== Dissolved metabolites in seawater after incubation with the symmetrical brain coral Pseudodiploria strigosa ==

Colonies of the Caribbean brain coral Pseudodiploria strigosa, a reef-building stony coral with algal symbionts, were incubated for eight hours in filtered offshore seawater under light. The incubation water was refiltered, acidified and passed through a hydrophobic solid-phase resin. The retained compounds were then quantified by targeted LC-MS/MS with authentic standards. Because the whole incubation water is measured, compounds carried in by the seawater appear along with coral exudates.

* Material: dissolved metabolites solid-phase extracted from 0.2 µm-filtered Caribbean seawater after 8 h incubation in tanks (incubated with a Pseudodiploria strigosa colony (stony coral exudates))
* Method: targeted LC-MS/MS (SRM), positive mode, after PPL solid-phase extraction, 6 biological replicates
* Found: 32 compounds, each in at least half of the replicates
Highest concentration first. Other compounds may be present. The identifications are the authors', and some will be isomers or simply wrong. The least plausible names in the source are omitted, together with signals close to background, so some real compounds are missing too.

Phenylalanine; Asparagine; Phycocyanobilin: seen in 3 of 6; Histamine; Glutathione disulfide; Tryptophan; Caffeine; Leucine: seen in 5 of 6.
Adenine; Tyrosine; Chitobiose: seen in 3 of 6; Valine; Isoleucine: seen in 5 of 6; Aminobenzoic acid; Kynurenine; Aspartic acid: seen in 4 of 6.
Citrulline: seen in 5 of 6; Proline; Adenosine; Riboflavin; UMP: seen in 5 of 6; Guanosine; 5'-Methylthioadenosine; Arginine: seen in 3 of 6.
Deoxycytidine: seen in 3 of 6; NAD+: seen in 3 of 6; Biotin: seen in 4 of 6; Cytosine: seen in 5 of 6; N-Acetylmuramic acid: seen in 4 of 6; Xanthine: seen in 5 of 6; S-Adenosylhomocysteine: seen in 3 of 6; Methionine: seen in 3 of 6.

Amino acids dominate the top, with phenylalanine and asparagine first, alongside histamine, phycocyanobilin and oxidized glutathione. The chitin-derived disaccharide chitobiose is also measured here.